Title: dCTP

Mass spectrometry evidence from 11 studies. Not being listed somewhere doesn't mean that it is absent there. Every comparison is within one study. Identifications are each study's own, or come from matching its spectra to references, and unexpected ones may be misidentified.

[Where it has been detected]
- cultured cells (Escherichia coli)	1 study
- U2OS cells (Homo sapiens)	1 study
- HEK293T cells (Homo sapiens)	1 study
- MIA PaCa-2 cells (Homo sapiens)	1 study
- SCC13 cells (Homo sapiens)	1 study
- small cell lung cancer cells (Homo sapiens)	1 study
- MDA-MB-231 cells (Homo sapiens)	1 study
- bone marrow-derived dendritic cells (Mus musculus)	1 study
- NRK-49F cells (Rattus norvegicus)	1 study
- cultured cells (Staphylococcus aureus)	1 study

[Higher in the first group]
- cultured bloodstream-form Trypanosoma brucei brucei Lister 427; S-MGB-234 (0.8 µM, 8 h) vs DMSO vehicle: 2.5x (n=4)